CAR 13:0

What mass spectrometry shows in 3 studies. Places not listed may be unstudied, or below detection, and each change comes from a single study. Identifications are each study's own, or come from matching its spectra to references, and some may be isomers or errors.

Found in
blood plasma (Homo sapiens) | 1 study
urine (Homo sapiens) | 1 study
colon (Macaca fascicularis) | 1 study